# CL 16:1_18:1_18:1_18:2

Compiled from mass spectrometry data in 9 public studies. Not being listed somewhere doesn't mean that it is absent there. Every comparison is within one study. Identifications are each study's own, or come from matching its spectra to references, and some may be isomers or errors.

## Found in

cultured cells (Candida albicans) — 2 studies
liver (Mus musculus) — 2 studies
HepG2 cells (Homo sapiens) — 1 study
C2C12 cells (Mus musculus) — 1 study
hepatocytes (Mus musculus) — 1 study
retina (Mus musculus) — 1 study
skeletal muscle satellite cells (Ovis aries) — 1 study

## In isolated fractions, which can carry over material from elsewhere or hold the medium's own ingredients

flight muscle, mitochondria (Drosophila melanogaster) — 1 study